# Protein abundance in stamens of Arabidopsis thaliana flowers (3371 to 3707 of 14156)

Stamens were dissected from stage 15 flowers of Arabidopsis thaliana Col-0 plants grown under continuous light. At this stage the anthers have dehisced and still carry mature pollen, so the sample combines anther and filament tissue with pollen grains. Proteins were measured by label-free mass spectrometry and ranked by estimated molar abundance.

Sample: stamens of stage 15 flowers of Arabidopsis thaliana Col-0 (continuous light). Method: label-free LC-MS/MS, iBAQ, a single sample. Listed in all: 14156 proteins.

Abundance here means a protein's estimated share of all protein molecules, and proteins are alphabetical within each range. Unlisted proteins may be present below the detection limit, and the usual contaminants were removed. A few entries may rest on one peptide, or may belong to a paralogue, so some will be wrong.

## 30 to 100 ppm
Peroxisomal OPC-8:0-CoA ligase 1 (4CLL5); L-ascorbate oxidase (AAO); AP-1 complex subunit sigma-1 (AAP19-1); Amino acid permease 5 (AAP5); Choline/ethanolaminephosphotransferase 1 (AAPT1); Xanthoxin dehydrogenase (ABA2); Protein ACTIVITY OF BC1 COMPLEX KINASE 1, chloroplastic (ABC1K1); ABC transporter C family member 4 (ABCC4); ABC transporter G family member 31 (ABCG31); Alkaline ceramidase (ACER); 1-aminocyclopropane-1-carboxylate oxidase 4 (ACO4); Actin-depolymerizing factor 10 (ADF10).
Polygalacturonase ADPG2 (ADPG2); ADP-ribosylation factor GTPase-activating protein AGD7 (AGD7); Probable ADP-ribosylation factor GTPase-activating protein AGD9 (AGD9); Acetolactate synthase small subunit 1, chloroplastic (AHASS1); AT-hook motif nuclear-localized protein 3 (AHL3); PHD finger protein ALFIN-LIKE 4 (AL4); Alanine aminotransferase 2, mitochondrial (ALAAT2); Alpha-amylase 1 (AMY1); ADP-ribosylation factor-like protein 8b (ARL8B); Germin-like protein subfamily 2 member 2 (At1g02335); Uncharacterized oxidoreductase At1g06690, chloroplastic (At1g06690); NAD-dependent epimerase/dehydratase domain-containing protein (At1g09490).
Emb2004 (At1g10510); Glucan endo-1,3-beta-glucosidase 1 (At1g11820); (thale cress) hypothetical protein (At1g14060); 2-oxoglutarate-dependent dioxygenase-like protein (At1g15540); Uncharacterized membrane protein At1g16860 (At1g16860); (thale cress) hypothetical protein (At1g17620); Exostosin family protein (At1g21480); DPP6 N-terminal domain-like protein (At1g21680); E3 ubiquitin-protein ligase RNF170 (At1g22510); DUF220 domain-containing protein (At1g23580); Probable inactive receptor kinase At1g27190 (At1g27190); GBF-interacting protein 1 N-terminal domain-containing protein (At1g29370).
Uncharacterized protein (At1g29850); AT1G30050; Hexokinase-like 1 protein (At1g47840); Uncharacterized GPI-anchored protein At1g61900 (At1g61900); At1g68680 (At1g68680); Anthranilate phosphoribosyltransferase (At1g70570); Lysine histidine transporter-like 5 (At1g71680); Alpha/beta-Hydrolases superfamily protein (At1g74300); Uncharacterized methyltransferase At1g78140, chloroplastic (At1g78140); Peroxynitrite isomerase Rv2717c (At1g79260); AT1G80030 protein (At1g80030); Trafficking protein particle complex subunit 2 (At1g80500).
AT2G01190 protein (At2g01190); AT2G04280; DUF7798 domain-containing protein (At2g15860); 50S ribosomal protein L27 (At2g16930); non-specific serine/threonine protein kinase (At2g19400); Probable glucose-1-phosphate adenylyltransferase large subunit, chloroplastic (At2g21590); Putative defensin-like protein 191 (At2g22941); Uncharacterized protein (At2g23390); Hydroxyacylglutathione hydrolase 2, mitochondrial (At2g31350); Uncharacterized protein At2g34160 (At2g34160); (thale cress) hypothetical protein (At2g34560); (thale cress) hypothetical protein (At2g36835).
Arginine biosynthesis bifunctional protein ArgJ, chloroplastic (At2g37500); phosphoribosylaminoimidazole carboxylase (At2g37690); Duplicated homeodomain-like superfamily protein (At2g38090); Mitochondrial ATP synthase D chain-related protein (At2g38580); Putative guanylate binding protein (At2g38840); Putative phospholipase (At2g39420); Uncharacterized protein At2g39795, mitochondrial (At2g39795); Probable protein kinase At2g41970 (At2g41970); Cysteine sulfinate desulfinase/cysteine desulfurase and related enzymes (At2g43945); NADH dehydrogenase [ubiquinone] 1 alpha subcomplex assembly factor 3 (At2g44525); Sugar transporter ERD6-like 7 (At2g48020); glucan endo-1,3-beta-D-glucosidase (At3g04010).
(thale cress) hypothetical protein (At3g07568); Cytochrome b561 and DOMON domain-containing protein At3g07570 (At3g07570); (thale cress) hypothetical protein (At3g07640); AT3g08780/F17O14_25 (At3g08780); Dem protein (At3g19240); E3 ubiquitin-protein ligase RING1-like (At3g19950); Translocation protein SEC62 (At3g20920); Pyridoxamine 5'-phosphate oxidase family protein (At3g21140); Uncharacterized protein At3g23450 (At3g23450); Pollen Ole e 1 allergen and extensin family protein (At3g26960); (thale cress) hypothetical protein (At3g28720); Initiation factor 4F subunit (DUF1350) (At3g43540).
SIT4 phosphatase-associated family protein (At3g45190); (thale cress) hypothetical protein (At3g49540); Histone H2B.8 (At3g53650); Integral membrane HRF1 family protein (At3g59500); (thale cress) hypothetical protein (At3g59510); AT3g62110 (At3g62110); non-specific serine/threonine protein kinase (At3g63260); NAD(P)-binding Rossmann-fold superfamily protein (At4g00560); At4g01410 (At4g01410); Mannose-P-dolichol utilization defect 1 protein homolog 2 (At4g07390); (thale cress) hypothetical protein (At4g17650); Probable 3-hydroxyisobutyrate dehydrogenase, mitochondrial (At4g20930).
Spliceosome associated protein-like (At4g21660); AT4G23490 protein (At4g23490); Ribosomal protein L25/Gln-tRNA synthetase, anti-codon-binding domain-containing protein (At4g23620); CHCH domain-containing protein (At4g23760); Uncharacterized protein (At4g25315); Sucrase-like protein (At4g26620); Rhodanese-like domain-containing protein 14, chloroplastic (At4g27700); Uncharacterized protein (At4g32930); Glucan endo-1,3-beta-glucosidase 7 (At4g34480); (thale cress) hypothetical protein (At4g35110); non-specific serine/threonine protein kinase (At4g35500); Protein preY, mitochondrial (At4g35905).
G-protein coupled receptor (At4g36440); AT4G36600; Probable hexokinase-like 2 protein (At4g37840); Myosin heavy chain-related protein (At4g40020); J domain-containing protein (At5g01390); Protein LURP-one-related 15 (At5g01750); Trafficking protein particle complex subunit (At5g02280); Uncharacterized protein (At5g03660); AT5G06260; CDK5RAP3 protein homolog (At5g06830); Uncharacterized protein At5g15610 (At5g15610); Proline-rich protein (At5g15780).
AT5G16280; WEB family protein At5g16730, chloroplastic (At5g16730); Carbon-sulfur lyase (At5g16940); Endoplasmic reticulum transmembrane protein (At5g17190); Anamorsin homolog (At5g18400); Low-density receptor-like protein (At5g18850); H/ACA ribonucleoprotein complex subunit 2 (At5g20160); Late embryogenesis abundant (LEA) hydroxyproline-rich glycoprotein family (At5g22200); At5g24260 (At5g24260); Nodulin-like protein (At5g25940); RNA ligase/cyclic nucleotide phosphodiesterase family protein (At5g40190); (thale cress) hypothetical protein (At5g41050).
GDSL esterase/lipase At5g45670 (At5g45670); Uncharacterized protein At5g46230 (At5g46230); AT5G47860; HotDog ACOT-type domain-containing protein (At5g48370); AT5G54870; Sialidase domain-containing protein (At5g57700); (thale cress) hypothetical protein (At5g58640); Stress up-regulated Nod 19 protein (At5g61820); At5g64430 (At5g64430); Uncharacterized protein At5g64816 (At5g64816); Uncharacterized protein At5g65950 (At5g65950); Autophagy-related protein 16 (ATG16).
Autophagy-related protein 18a (ATG18A); ATP synthase subunit a-2 (ATP6-2); Protein BOLA2 (BOLA2); Callose synthase 10 (CALS10); Receptor-like cytoplasmic kinase 1 (CARK1); Cytochrome b5 isoform A (CB5-A); Cinnamoyl-CoA reductase 1 (CCR1); Carbon catabolite repressor protein 4 homolog 2 (CCR4-2); Casein kinase 1-like protein 2 (CKL2); ATP-dependent Clp protease proteolytic subunit-related protein 1, chloroplastic (CLPR1); Conserved oligomeric Golgi complex subunit 4 (COG4); Ubiquinone biosynthesis O-methyltransferase, mitochondrial (COQ3).
Chloroplast stem-loop binding protein of 41 kDa a, chloroplastic (CSP41A); Probable carboxylesterase 5 (CXE5); Thioredoxin-like protein CXXS1 (CXXS1); Peptidyl-prolyl cis-trans isomerase CYP21-2 (CYP21-2); Peptidyl-prolyl cis-trans isomerase CYP71 (CYP71); Cytochrome P450 734A1 (CYP734A1); Cytochrome P450 98A3 (CYP98A3); Lariat debranching enzyme (DBR1); DEK domain-containing chromatin-associated protein 2 (DEK2); Diacylglycerol O-acyltransferase 2 (DGAT2); 1,4-dihydroxy-2-naphthoyl-CoA thioesterase 1 (DHNAT1); Dirigent protein 19 (DIR19).
Dirigent protein 7 (DIR7); Pyruvate dehydrogenase E1 component subunit beta-3, chloroplastic (E1-BETA-2); Probable zinc metalloprotease EGY2, chloroplastic (EGY2); Eukaryotic translation initiation factor isoform 4G-2 (EIF(ISO)4G2); Eukaryotic peptide chain release factor subunit 1-3 (ERF1-3); Fatty-acid-binding protein 3, chloroplastic (FAP3); Receptor-like protein kinase FERONIA (FER); Mitochondrial fission 1 protein A (FIS1A); Peptidyl-prolyl cis-trans isomerase FKBP16-4, chloroplastic (FKBP16-4); Peptidyl-prolyl cis-trans isomerase FKBP19, chloroplastic (FKBP19); Fasciclin-like arabinogalactan protein 13 (FLA13); Fasciclin-like arabinogalactan protein 15 (FLA15).
Superoxide dismutase [Fe] 2, chloroplastic (FSD2); Alpha-L-fucosidase 1 (FUC1); Galacturonokinase (GALAK); Thioredoxin M3, chloroplastic (GAT1); ATPase GET3B (GET3B); ATPase GET3D, chloroplastic (GET3D); Heterodimeric geranylgeranyl pyrophosphate synthase small subunit, chloroplastic (GGR); D-glycerate 3-kinase, chloroplastic (GLYK); Alpha-1,3-mannosyl-glycoprotein 2-beta-N-acetylglucosaminyltransferase (GNTI); Glutaredoxin-C1 (GRXC1); Glutathione S-transferase U26 (GSTU26); Probable xyloglucan galactosyltransferase GT11 (GT11).
Trihelix transcription factor GTL1 (GTL1); 7-hydroxymethyl chlorophyll a reductase, chloroplastic (HCAR); Protein HIGH CHLOROPHYLL FLUORESCENCE PHENOTYPE 244, chloroplastic (HCF244); Histone deacetylase HDT1 (HDT1); ATP phosphoribosyltransferase 1, chloroplastic (HISN1A); HISN6A; Putative cadmium/zinc-transporting ATPase HMA4 (HMA4); High mobility group B protein 2 (HMGB2); Non-canonical heme oxygenase HOZ, chloroplastic (HOZ); ERAD-associated E3 ubiquitin-protein ligase component HRD3A (HRD3A); Protein phosphatase inhibitor 2 (I-2); Indole glucosinolate O-methyltransferase 5 (IGMT5).
2-isopropylmalate synthase 2, chloroplastic (IPMS2); 2-dehydro-3-deoxyphosphooctonate aldolase 2 (KDSA2); K(+) efflux antiporter 2, chloroplastic (KEA2); Protein KINKY POLLEN (KIP); Ent-kaurene oxidase, chloroplastic (KO); Protein KTI12 homolog (KTI12); Defensin-like protein 144 (LCR10); Putative defensin-like protein 150 (LCR32); Late embryogenesis abundant protein 46 (LEA46); Multicopper oxidase LPR2 (LPR2); Probable helicase MAGATAMA 3 (MAA3); Protein MAEA homolog (MAEA).
Methylesterase 18 (MES18); Mitogen-activated protein kinase kinase 5 (MKK5); Mannosyl-oligosaccharide 1,2-alpha-mannosidase MNS1 (MNS1); Mannosyl-oligosaccharide 1,2-alpha-mannosidase MNS2 (MNS2); Multiple organellar RNA editing factor 9, chloroplastic (MORF9); Mitogen-activated protein kinase 4 (MPK4); Magnesium transporter MRS2-11, chloroplastic (MRS2-11); Protein MANNAN SYNTHESIS-RELATED 2 (MSR2); Metal tolerance protein 1 (MTP1); Protein MODIFIED TRANSPORT TO THE VACUOLE 1 (MTV1); Membrane-anchored ubiquitin-fold protein 1 (MUB1); Membrane-anchored ubiquitin-fold protein 3 (MUB3).
Probable hexosyltransferase MUCI70 (MUCI70); Nicotinate phosphoribosyltransferase 2 (NAPRT2); Protein NCA1 (NCA1); Eukaryotic translation initiation factor NCBP (NCBP); Alternative NAD(P)H-ubiquinone oxidoreductase C1, chloroplastic/mitochondrial (NDC1); Protein NRT1/ PTR FAMILY 2.11 (NPF2.11); Protein NRT1/ PTR FAMILY 8.2 (NPF8.2); DNA-directed RNA polymerase II subunit 2 (NRPB2); DNA-directed RNA polymerases II, IV and V subunit 3 (NRPB3); Nucleolin 1 (NUCL1); Nuclear pore complex protein NUP155 (NUP155); Oxysterol-binding protein-related protein 3B (ORP3B).
Polyamine oxidase 2 (PAO2); Peptidyl-prolyl cis-trans isomerase PASTICCINO1 (PAS1); Proteasome subunit beta type-7-B (PBB2); Proteasome subunit beta type-3-B (PBC2); Sister chromatid cohesion protein PDS5 homolog A (PDS5A); Sister chromatid cohesion protein PDS5 homolog C (PDS5C); Pollen-specific leucine-rich repeat extensin-like protein 3 (PEX3); Prefoldin subunit 4 (PFD4); Pyrophosphate--fructose 6-phosphate 1-phosphotransferase subunit beta 2 (PFP-BETA2); Probable inorganic phosphate transporter 1-7 (PHT1-7); Plant intracellular Ras-group-related LRR protein 4 (PIRL4); Plant intracellular Ras-group-related LRR protein 6 (PIRL6).
Phospholipase A2-alpha (PLA2-ALPHA); Probable protein phosphatase 2C 33 (PPC6-1); Phosphopantothenate--cysteine ligase 1 (PPCS1); PsbP domain-containing protein 4, chloroplastic (PPD4); Probable histone-arginine methyltransferase 1.3 (PRMT13); Probable histone-arginine methyltransferase 1.4 (PRMT14); Photosystem I reaction center subunit psaK, chloroplastic (PSAK); Protochlorophyllide-dependent translocon component 52, chloroplastic (PTC52); Phosphoribosylamine--glycine ligase, chloroplastic (PUR2); Plant UBX domain-containing protein 5 (PUX5); Ras-related protein RABA1h (RABA1H); DNA repair protein recA homolog 1, chloroplastic (RECA).
Probable inactive receptor kinase RLK902 (RLK902); Large ribosomal subunit protein uL13c (RPL13); Large ribosomal subunit protein uL13w (RPL13AD); Large ribosomal subunit protein eL20x (RPL18AC); 26S proteasome regulatory subunit RPN13 (RPN13); 26S proteasome non-ATPase regulatory subunit 2 homolog B (RPN1B); 26S proteasome non-ATPase regulatory subunit 13 homolog A (RPN9A); Small ribosomal subunit protein uS13c (RPS13); Small ribosomal subunit protein eS4x (RPS4D); Small ribosomal subunit protein uS7cz/uS7cy (rps7-A); Ribosome-recycling factor, chloroplastic (RRF); Protein SAR DEFICIENT 4 (SARD4).
Subtilisin-like protease SBT2.6 (SBT2.6); Serine/arginine-rich splicing factor SC35 (SC35); Serine/arginine-rich SC35-like splicing factor SCL30 (SCL30); Serine/arginine-rich SC35-like splicing factor SCL30A (SCL30A); S-protein homolog 5 (SPH5); Sucrose-phosphate synthase 4 (SPS4); Transcription elongation factor SPT6 homolog (SPT6); Protein STRUBBELIG-RECEPTOR FAMILY 4 (SRF4); Serine/threonine-protein kinase SRK2A (SRK2A); Protein STRICTOSIDINE SYNTHASE-LIKE 3 (SSL3); Protein STRICTOSIDINE SYNTHASE-LIKE 5 (SSL5); FACT complex subunit SSRP1 (SSRP1).
Thiosulfate sulfurtransferase 16, chloroplastic (STR16); Serine/threonine-protein kinase STY17 (STY17); SUN domain-containing protein 2 (SUN2); Syntaxin-51 (SYP51); Bifunctional TH2 protein, mitochondrial (TH2); Protein TIC 100 (TIC100); TIP41-like protein (TIP41L); Transmembrane 9 superfamily member 10 (TMN10); Transmembrane 9 superfamily member 6 (TMN6); Mitochondrial import receptor subunit TOM20-3 (TOM20-3); Threonine synthase 2, chloroplastic (TS2); Ubiquitin-activating enzyme E1 2 (UBA2).
UBP1-associated protein 2A (UBA2A); Ubinuclein-1 (UBN1); Ubiquitin carboxyl-terminal hydrolase 3 (UBP3); Flavonol 3-O-glucosyltransferase UGT89B1 (UGT89B1); UDP-glycosyltransferase 90A1 (UGT90A1); Uridine kinase-like protein 3 (UKL3); E3 ubiquitin-protein ligase UPL2 (UPL2); Putative vesicle-associated membrane protein 726 (VAMP726); Vacuolar sorting protein 18 (VPS18); Vacuolar protein sorting-associated protein 26A (VPS26A); Protein WVD2-like 5 (WDL5); Single-stranded DNA-binding protein WHY1, chloroplastic (WHY1).
LIM domain-containing protein WLIM2b (WLIM2B); Probable xyloglucan endotransglucosylase/hydrolase protein 30 (XTH30); Xyloglucan 6-xylosyltransferase 1 (XXT1); Probable xyloglucan 6-xylosyltransferase 5 (XXT5); Protein YIP4b (YIP4B); Probable metal-nicotianamine transporter YSL6 (YSL6).

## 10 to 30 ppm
Uncharacterized protein (At1g70650); Probable pre-mRNA-splicing factor ATP-dependent RNA helicase DEAH2 (At3g62310); SPX domain-containing membrane protein At4g11810 (At4g11810); PI-PLC X domain-containing protein At5g67130 (At4g36945); Uncharacterized protein At5g14240 (At5g14240); At5g48335 (At5g48335); Isopentenyl-diphosphate delta-isomerase (At5g55610); ATP synthase subunit a, chloroplastic (atpI); Beta-glucosidase 16 (BGLU16); Cytochrome c oxidase copper chaperone 2 (COX17-2); Prolycopene isomerase, chloroplastic (CRTISO).
Exocyst complex component EXO84B (EXO84B); Glucose-6-phosphate 1-dehydrogenase 2, chloroplastic (G6PD2); Nuclear transcription factor Y subunit B-2 (NFYB2); Auxin efflux carrier component 3 (PIN3); Probable pectinesterase/pectinesterase inhibitor 46 (PME46); Plant UBX domain-containing protein 8 (PUX8); Tubulin-folding cofactor B (TFCB); Oligouridylate-binding protein 1A (UBP1A).